# Cer 18:1;O2/28:0

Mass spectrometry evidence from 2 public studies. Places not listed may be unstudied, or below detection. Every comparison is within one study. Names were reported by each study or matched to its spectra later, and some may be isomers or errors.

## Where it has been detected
- epidermis (Mus musculus) | 1 study
- skin (Mus musculus) | 1 study

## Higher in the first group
- Fatp4 knockout with Fatp1 transgene vs Fatp4 knockout — ceramide fraction of free lipids from epidermis of newborn mice — 4.2-fold (n=4)

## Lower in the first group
- Fatp4 knockout vs heterozygous control — ceramide fraction of free lipids from epidermis of newborn mice — 4.3-fold (n=4)